# N6-Acetyllysine

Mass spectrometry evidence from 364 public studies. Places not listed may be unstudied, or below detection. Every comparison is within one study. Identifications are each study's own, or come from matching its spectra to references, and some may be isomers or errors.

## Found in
feces (Mus musculus) — 33 studies
feces (Homo sapiens) — 28 studies
blood plasma (Homo sapiens) — 24 studies
liver (Mus musculus) — 22 studies
blood serum (Mus musculus) — 22 studies
blood serum (Homo sapiens) — 13 studies
urine (Homo sapiens) — 8 studies
cecal contents (Mus musculus) — 8 studies
blood (Homo sapiens) — 7 studies
blood plasma (Mus musculus) — 6 studies
blood serum (Rattus norvegicus) — 6 studies
cecal contents (Gallus gallus) — 5 studies
colon contents (Mus musculus) — 5 studies
saliva (Homo sapiens) — 4 studies
intestinal contents (Mus musculus) — 4 studies
red blood cells (Homo sapiens) — 3 studies
heart (Mus musculus) — 3 studies
colon (Mus musculus) — 3 studies
brain (Mus musculus) — 3 studies
kidney (Mus musculus) — 3 studies
cultured cells (Staphylococcus aureus) — 3 studies
feces (Sus scrofa) — 3 studies
blood serum (Bos taurus) — 2 studies
rumen fluid (Bos taurus) — 2 studies
intestinal contents (Cyprinus carpio) — 2 studies
head (Drosophila melanogaster) — 2 studies
cultured cells (Escherichia coli) — 2 studies
blood serum (Gallus gallus) — 2 studies
HEK293 cells (Homo sapiens) — 2 studies
U2OS cells (Homo sapiens) — 2 studies
breast milk (Homo sapiens) — 2 studies
gastrocnemius muscle (Mus musculus) — 2 studies
quadriceps muscle (Mus musculus) — 2 studies
liver (Oncorhynchus mykiss) — 2 studies
grain (Oryza sativa) — 2 studies
rumen fluid (Ovis aries) — 2 studies
blood serum (Ovis aries) — 2 studies
longissimus dorsi muscle (Ovis aries) — 2 studies
cecal content (Rattus norvegicus) — 2 studies
liver (Rattus norvegicus) — 2 studies
feces (Rattus norvegicus) — 2 studies
blood serum (Sus scrofa) — 2 studies
salivary gland (Aedes aegypti) — 1 study
skin (Ahaetulla prasina) — 1 study
leaf (Amaranthus caudatus) — 1 study
seed (Amaranthus caudatus) — 1 study
leaf (Amaranthus cruentus) — 1 study
seed (Amaranthus cruentus) — 1 study
leaf (Amaranthus hypochondriacus) — 1 study
seed (Amaranthus hypochondriacus) — 1 study
jejunal contents (Anas platyrhynchos) — 1 study
feces (Andrias davidianus) — 1 study
embryo (Anopheles gambiae) — 1 study
hindgut (Apis mellifera) — 1 study
abdomen (Apis mellifera) — 1 study
liver (Aquarana catesbeiana) — 1 study
polyp (Aurelia coerulea) — 1 study
polyp (Aurelia coerulea with Bacillus paramycoides) — 1 study
cultured cells (Bacillus siamensis) — 1 study
taproot (Beta vulgaris) — 1 study
whole organism (Bombyx mori) — 1 study
lung (Bos grunniens) — 1 study
rumen fluid (Bos grunniens) — 1 study
liver (Bos taurus) — 1 study
rumen epithelium (Bos taurus) — 1 study
feces (Bos taurus) — 1 study
jejunal contents (Bos taurus) — 1 study
cultured cells (Brevibacterium epidermidis) — 1 study
blood plasma (Capra hircus) — 1 study
rectal contents (Capra hircus) — 1 study
rumen fluid (Capra hircus) — 1 study
blood serum (Capra hircus) — 1 study
uterus (Capra hircus) — 1 study
antler tip mesenchyme (Cervus nippon) — 1 study
hindgut (Cyprinus carpio) — 1 study
hindgut (Cyprinus carpio with Aeromonas hydrophila) — 1 study
mycelium (Cytospora chrysosperma) — 1 study
larva (Danio rerio) — 1 study
synthetic cloud water microcosm (Dioszegia hungarica with Pseudomonas syringae with Pseudomonas graminis with Rhodococcus qingshengii) — 1 study
whole body (Drosophila melanogaster) — 1 study
muscle (Drosophila melanogaster) — 1 study
brain (Eleutheronema tetradactylum) — 1 study
intestine (Eleutheronema tetradactylum) — 1 study
biofilm (Enterococcus faecalis) — 1 study
blood serum (Felis catus) — 1 study
feces (Felis catus) — 1 study
lung (Gallus gallus) — 1 study
lung (Gallus gallus with Avian orthoavulavirus 1) — 1 study
blood plasma (Gallus gallus) — 1 study
blood plasma (Gallus gallus with Mycoplasma synoviae) — 1 study
breast muscle (Gallus gallus) — 1 study
cecum (Gallus gallus) — 1 study
jejunal contents (Gallus gallus) — 1 study
cultured cells (Hannaella zeae) — 1 study
erythroblasts (Homo sapiens) — 1 study
liver (Homo sapiens) — 1 study
HL-60 cells (Homo sapiens) — 1 study
HAP1 cells (Homo sapiens) — 1 study
NCI-H28 cells (Homo sapiens) — 1 study
bronchoalveolar lavage fluid (Homo sapiens with Mycoplasma pneumoniae) — 1 study
vaginal secretion (Homo sapiens) — 1 study
bronchoalveolar lavage fluid (Homo sapiens) — 1 study
colostrum (Homo sapiens) — 1 study
HK-2 cells (Homo sapiens) — 1 study
stomach (Homo sapiens) — 1 study
AGS cells (Homo sapiens) — 1 study
colon (Homo sapiens) — 1 study
THLE-2 cells (Homo sapiens) — 1 study
left atrial appendage (Homo sapiens) — 1 study
skin fibroblasts (Homo sapiens) — 1 study
seminal plasma (Homo sapiens) — 1 study
corneal epithelial cells (Homo sapiens) — 1 study
corneal epithelial cells (Homo sapiens with Panax notoginseng) — 1 study
breast (Homo sapiens) — 1 study
nasal lavage fluid (Homo sapiens) — 1 study
sputum (Homo sapiens) — 1 study
Ramos cells (Homo sapiens) — 1 study
PC-3M cells (Homo sapiens) — 1 study
skin (Homo sapiens) — 1 study
HEK293T cells (Homo sapiens) — 1 study
patient-derived xenograft tumor (Homo sapiens with Mus musculus) — 1 study
breast tumor (Homo sapiens) — 1 study
leukocytes (Homo sapiens) — 1 study
blood plasma (Homo sapiens with Trypanosoma brucei) — 1 study
uterine fluid (Homo sapiens) — 1 study
SCC13 cells (Homo sapiens) — 1 study
MCF-7 cells (Homo sapiens) — 1 study
MDA-MB-231 cells (Homo sapiens) — 1 study
activated T cells (Homo sapiens) — 1 study
H9 embryonic stem cells (Homo sapiens) — 1 study
regulatory T cells (Homo sapiens) — 1 study
OVCAR-8 cells (Homo sapiens) — 1 study
786-O cells (Homo sapiens) — 1 study
THP-1 cells (Homo sapiens) — 1 study
pancreas (Homo sapiens) — 1 study
Panc 10.05 cells (Homo sapiens) — 1 study
ISE6 cells (Ixodes scapularis) — 1 study
ISE6 cells (Ixodes scapularis with Anaplasma phagocytophilum) — 1 study
ISE6 cells (Ixodes scapularis with Borrelia burgdorferi) — 1 study
ISE6 cells (Ixodes scapularis with Rickettsia buchneri) — 1 study
cultured cells (Komagataella phaffii) — 1 study
seed (Medicago truncatula) — 1 study
hippocampus (Mus musculus) — 1 study
duodenal contents (Mus musculus) — 1 study
jejunal contents (Mus musculus) — 1 study
ileal contents (Mus musculus) — 1 study
feces (Mus musculus with Romboutsia ilealis) — 1 study
blood (Mus musculus) — 1 study
heart left ventricle (Mus musculus) — 1 study
feces (Mus musculus with Rhizopus microsporus) — 1 study
jejunum (Mus musculus) — 1 study
tumor-associated macrophages (Mus musculus) — 1 study
4T1 tumor (Mus musculus) — 1 study
MSIE cells (Mus musculus) — 1 study
CD4+ T cells (Mus musculus) — 1 study
lung (Mus musculus) — 1 study
colonic contents (Mus musculus) — 1 study
intestinal contents (Mus musculus with Escherichia coli) — 1 study
stomach (Mus musculus) — 1 study
NIH-3T3 cells (Mus musculus) — 1 study
lens fiber cells (Mus musculus) — 1 study
skeletal muscle (Mus musculus) — 1 study
placenta (Mus musculus) — 1 study
fetal serum (Mus musculus) — 1 study
embryonic fibroblasts (Mus musculus) — 1 study
peritoneal macrophages (Mus musculus) — 1 study
striatum (Mus musculus) — 1 study
bone marrow stromal cells (Mus musculus) — 1 study
bone marrow monocytes (Mus musculus) — 1 study
leaf (Nicotiana tabacum) — 1 study
blood plasma (Oryctolagus cuniculus) — 1 study
longissimus dorsi muscle (Oryctolagus cuniculus) — 1 study
feces (Ovis aries) — 1 study
rumen contents (Ovis aries) — 1 study
feces (Panthera tigris altaica) — 1 study
mycelium (Penicillium italicum) — 1 study
hemolymph (Plagiodera versicolora) — 1 study
colon (Rattus norvegicus) — 1 study
kidney (Rattus norvegicus) — 1 study
urine (Rattus norvegicus) — 1 study
CTX TNA2 cells (Rattus norvegicus) — 1 study
NRK-49F cells (Rattus norvegicus) — 1 study
feces (Rhinolophus ferrumequinum) — 1 study
cultured cells (Saccharomyces cerevisiae) — 1 study
cultured cells (Schizosaccharomyces pombe) — 1 study
intestine (Seriola dumerili) — 1 study
midgut (Sesamia inferens) — 1 study
liver (Silurus meridionalis) — 1 study
intestinal contents (Siniperca chuatsi) — 1 study
blood plasma (Sus scrofa) — 1 study
Sertoli cells (Sus scrofa) — 1 study
endometrium (Sus scrofa) — 1 study
colon contents (Sus scrofa) — 1 study
placenta (Sus scrofa) — 1 study
longissimus dorsi muscle (Sus scrofa) — 1 study
heart (Sus scrofa) — 1 study
jejunal contents (Sus scrofa) — 1 study
feces (Trachemys scripta elegans) — 1 study
seminal plasma (Tursiops truncatus) — 1 study
mycelium (Verticillium dahliae) — 1 study
compost (microbial community) — 1 study
forest soil (microbial community) — 1 study
supragingival dental plaque (microbial community with Homo sapiens) — 1 study

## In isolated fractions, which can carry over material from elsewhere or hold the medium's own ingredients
cultured cells, culture medium (Bacillus sp. HC-1) — 1 study
duodenum, mucus (Camelus bactrianus) — 1 study
jejunum, mucus (Camelus bactrianus) — 1 study
ileum, mucus (Camelus bactrianus) — 1 study
cultured cells, culture medium (Enterococcus faecalis) — 1 study
cultured cells, outer membrane vesicles (Escherichia coli) — 1 study
cultured cells, culture medium (Gordonia sp. HAEJ-1) — 1 study
glioblastoma stem cells, culture medium (Homo sapiens) — 1 study
glioblastoma stem cells, culture medium (Homo sapiens with Rattus norvegicus) — 1 study
gastric cancer organoids, culture medium (Homo sapiens) — 1 study
Caco-2 cells, culture medium (Homo sapiens) — 1 study
red blood cells, erythrocytes (Homo sapiens) — 1 study
cultured cells, culture medium (Klebsiella aerogenes) — 1 study
cultured cells, outer membrane vesicles (Lactococcus lactis) — 1 study
cultured cells, culture medium (Leucobacter sp. HA-1 with Bacillus sp. HC-1) — 1 study
cultured cells, culture medium (Leucobacter sp. HA-1 with Gordonia sp. HAEJ-1) — 1 study
cultured cells, culture medium (Morganella morganii) — 1 study
cultured cells, culture medium (Proteus mirabilis) — 1 study
cultured cells, culture medium (Providencia stuartii) — 1 study
brain organoids, culture medium (Rattus norvegicus) — 1 study
cultured cells, extracellular vesicles (Shewanella oneidensis) — 1 study
cultured cells, culture medium (Staphylococcus aureus) — 1 study
cultured cells, culture medium (Streptomyces sp. HU2014) — 1 study
synthetic bacterial community culture, culture medium (microbial community) — 1 study
gut microbiome culture, culture medium (microbial community) — 1 study
biological soil crust, soil water (microbial community) — 1 study

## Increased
S-MGB-234 (0.8 µM, 8 h) vs DMSO vehicle — cultured bloodstream-form Trypanosoma brucei brucei Lister 427 — 3.6× (n=4)
saline-alkali stress (pH 8.5, 0.5% NaCl) vs normal medium — colonies of Bacillus siamensis BT-9-1 grown on YM agar — 2.8× (n=3)
pooled human serum vs RPMI medium (2 h) — cells of the clinical Escherichia coli isolate MS14387 — 2.9× (n=5)
maternal AgTL2 knockdown vs dsGFP control, embryos at 36-38 h after laying — embryos laid by blood-fed Anopheles gambiae females — 3.6× (n=3)
22-24 h vs 4-6 h after laying, dsGFP control embryos — embryos laid by blood-fed Anopheles gambiae females — 3.1× (n=3)
0.2 µM DZNep (4 days) vs DMSO — human erythroblasts differentiated in culture from cord blood CD34+ cells — 4.1× (n=3)
infants vs their mothers, 3 months postpartum — stool of human infants vs stool of postpartum mothers — 1.5× (n=41)
NAT16 overexpression vs mock, in wild-type cells — human HAP1 cells — 11× (n=5)
NAT16 re-expression vs mock, in NAT16 knockout cells — human HAP1 cells — 24× (n=5)
myocardial ischemia-reperfusion (infarct border zone) vs sham — left ventricular myocardium of male C57BL/6J mice — 1.5× (n=8)
cultivar Hopi Red Dye vs Golden Giant — leaves of 2-month-old greenhouse-grown Amaranthus cruentus plants — 2.7× (n=3)
modified 30% cellulose fiber diet vs regular diet — liver of young male C57BL/6J mice — 2.8× (n=5)
30% inulin fiber diet vs regular diet — liver of young male C57BL/6J mice — 2.4× (n=5)
GABA during elicitation vs no GABA, both M1-polarized for 12 h — thioglycolate-elicited peritoneal macrophages of mice, adherence-purified in culture — 2× (n=6)
co-culture with Bacillus SG15 vs seawater, 32 days — polyps of the moon jellyfish Aurelia coerulea — 6.3× (n=6)
Hi-MYC vs wild type, both on control diet — dorsolateral prostate lobes of 24-week-old FVB mice — 1.7× (n=6)
Hi-MYC vs wild type, both on high-fat diet — dorsolateral prostate lobes of 24-week-old FVB mice — 1.7× (n=6)
cultivar Hopi Red Dye vs Golden Giant — mature grains of Amaranthus cruentus — 4.1× (n=3)
gonadotropin-treated idiopathic hypogonadotropic hypogonadism vs healthy — seminal plasma of men — 1.6× (n=13)
acute wound edge day 1 vs unwounded skin — skin biopsies from the lower leg of older human adults — 2.8× (n=13)
chronic venous ulcer edge vs unwounded skin — skin biopsies from the lower leg of older human adults — 3.1× (n=9)

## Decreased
10 mM lactic acid vs control medium (12 days) — human T cells expanded in culture from peripheral blood mononuclear cells after anti-CD3/CD28 activation — 1.8× (n=4)
blue-light exposure vs control — human corneal epithelial cells — 1.8× (n=6)
15% NaCl vs no added NaCl — Brevibacterium epidermidis TRM83610 cells grown 6 days in fermentation medium — 70× (n=3)
cefaclor exposure vs no antibiotic — feces of male C57BL/6J mice — 1.7× (n=10)
antibiotic treatment vs untreated — feces of female C57BL/6J mice — 5.3× (n=8)
unilateral ischemia-reperfusion vs sham surgery (day 10) — kidney of adult male C57BL/6 mice — 6× (n=4)
unilateral ureteral obstruction (14 days) vs sham, Insig1 flox/flox controls — left kidneys of male C57BL/6J mice — 2.7× (n=5)
cultivar Emerald Tassels vs Coral Fountain — leaves of 2-month-old greenhouse-grown Amaranthus caudatus plants — 1.7× (n=3)
methylation-defective PKM2 (3RK) vs wild-type PKM2, both re-expressed in PKM2 knockout cells — human MCF-7 breast cancer cells — 1.6× (n=4)
acute wound edge day 7 vs day 1 — skin biopsies from the lower leg of older human adults — 1.6× (n=13)